Leaf versus fine-root metabolites of bird's-foot trefoil (Lotus corniculatus) from a grassland biodiversity experiment

Bird's-foot trefoil is a perennial nitrogen-fixing legume of meadows. It was harvested at peak biomass in a grassland biodiversity experiment near Jena, Germany, in which plots range from one to sixty sown species. Leaves and washed fine roots from the same plants were extracted in aqueous methanol and profiled by reversed-phase LC-MS in positive mode, with all diversity levels combined. Annotations were predicted by software from fragmentation spectra and are tentative.

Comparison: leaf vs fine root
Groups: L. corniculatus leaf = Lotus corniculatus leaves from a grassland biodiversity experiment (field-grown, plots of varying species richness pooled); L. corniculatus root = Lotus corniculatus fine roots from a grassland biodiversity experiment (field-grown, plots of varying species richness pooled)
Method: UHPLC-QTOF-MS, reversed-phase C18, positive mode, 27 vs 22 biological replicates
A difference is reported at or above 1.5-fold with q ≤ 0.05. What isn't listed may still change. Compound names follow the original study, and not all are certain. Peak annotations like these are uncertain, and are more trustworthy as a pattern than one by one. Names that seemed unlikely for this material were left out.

Of 70 compounds tested, 11 were higher and 4 lower in “L. corniculatus leaf” than in “L. corniculatus root”.

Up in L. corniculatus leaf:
molecule,fold
Luteolin 7-glucoside,27-fold
Ferulic acid,7.1-fold
Coumaric acid,6.5-fold
Thr-Pro,5.6-fold
Traumatic acid,4.2-fold
Pantothenic acid,4.2-fold
Roseoside,3.9-fold
Ser-Pro,3.4-fold
LPE 18:3,3.1-fold
Gallic acid,2.6-fold
Tyrosine,2.1-fold

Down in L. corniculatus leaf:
compound,fold
"4,5-Dicaffeoylquinic acid",44-fold
3-O-Feruloylquinic acid,4.1-fold
Glutamine,2.4-fold
LPE 16:0,1.9-fold

Luteolin 7-glucoside, ferulic and coumaric acids, and the wound-associated traumatic acid are higher in leaves. 4,5-Dicaffeoylquinic acid is about 44-fold higher in fine roots.